Title: Fecal metabolites of PBS-gavaged control mice on a standard diet (negative ion mode)

Fecal pellets were collected from male C57BL/6 mice fed a standard chow diet and gavaged daily with PBS for two weeks. They serve as the controls for mice given the gut bacterium Romboutsia ilealis. Metabolites were extracted with methanol–water and profiled by reverse-phase LC-MS/MS in negative ion mode.

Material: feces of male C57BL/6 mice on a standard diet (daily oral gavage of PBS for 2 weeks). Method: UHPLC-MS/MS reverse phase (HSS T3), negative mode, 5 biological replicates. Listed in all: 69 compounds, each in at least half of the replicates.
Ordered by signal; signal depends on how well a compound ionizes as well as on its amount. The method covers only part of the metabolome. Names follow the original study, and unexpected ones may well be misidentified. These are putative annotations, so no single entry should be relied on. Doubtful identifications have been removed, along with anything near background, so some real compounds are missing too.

- Cholic acid
- Deoxycholic acid
- 12alpha-Hydroxy-3-oxo-5beta-cholanoic acid
- 3-Oxocholic acid
- Cer 18:1;O2/16:0
- Xanthine
- LPE 16:0
- Maltose
- Uridine
- Maltotriose
- 3-(3-Hydroxyphenyl)propanoic acid
- Mesobilirubinogen
- Deoxyinosine
- Inosine
- Deoxyuridine
- Suberic acid
- Deoxyguanosine
- Taurine
- LPE 18:1
- Enterolactone
- 7alpha,12alpha-Dihydroxy-3-oxochol-4-en-24-oic acid
- Stercobilin
- 12,13-DiHOME
- Guanosine
- Tyrosine
- N-Acetylglutamic acid
- Nicotinic acid
- 4-Pyridoxic acid
- Citrulline
- N-Acetylmethionine
- N-Acetylneuraminic acid
- FA 22:6
- Malic acid
- LPE 18:2
- LPC 18:0
- Indoxyl sulfate
- 5-Methyluridine
- 13-OxoODE
- Riboflavin
- FA 22:5
- 13-HODE
- gamma-Glu-Leu
- Tryptophan
- Uric acid
- p-Cresol sulfate
- Xanthosine
- N-Palmitoylglycine
- Enterodiol
- N-Acetylalanine
- dTMP
- N-Acetylvaline
- N-Acetylphenylalanine
- Hippuric acid
- N-Acetylleucine
- Dihydrogenistein
- Myristoylglycine
- Glutaric acid
- Hydroxyphenyllactic acid
- Xanthurenic acid
- N-Acetyllysine
- N-Acetylglutamine
- N-Acetylproline
- N2-Acetylornithine
- Allantoin
- Glyceric acid
- Val-Ile
- Threonic acid
- Imidazolepropionic acid
- 3-Methylhistidine

Cholic acid heads the list, followed by deoxycholic acid and several oxidized bile acids, which shows how bile acids dominate the fecal signal in this mode. Bilirubin breakdown products (mesobilirubinogen, stercobilin) and the bacterial lignan and isoflavone metabolites enterolactone, enterodiol and dihydrogenistein reflect gut microbial processing of bile pigments and plant compounds in the chow.